Title: Metabolites detected in leaves of Aldama robusta

Dried leaves of Aldama robusta, a Brazilian Asteraceae, were extracted with aqueous ethanol and defatted with hexane. The extract was profiled by liquid chromatography with high-resolution mass spectrometry. It was part of a survey of Asteraceae for inhibitors of Leishmania major dihydroorotate dehydrogenase, an enzyme needed for pyrimidine synthesis.

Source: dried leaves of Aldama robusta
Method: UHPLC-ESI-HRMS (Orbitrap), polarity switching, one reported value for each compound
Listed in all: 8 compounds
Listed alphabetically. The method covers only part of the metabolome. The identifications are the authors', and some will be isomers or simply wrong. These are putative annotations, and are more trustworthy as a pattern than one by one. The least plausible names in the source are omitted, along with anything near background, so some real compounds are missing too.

1,5-Dicaffeoylquinic acid
3,5-Dicaffeoylquinic acid
3-O-Caffeoyl-2-(2-butyl)-2-hydroxybutanedioic acid
4,5-Dicaffeoylquinic acid
5-O-Feruloylquinic acid
Methyl 4-O-caffeoylquinate
Quercetin 3-O-glucuronide
Rutin

The compounds detected are mainly caffeoyl- and feruloylquinic acid esters, together with the flavonol glycosides rutin and quercetin 3-O-glucuronide. A caffeoyl ester of an alkyl-substituted hydroxybutanedioic acid was also annotated.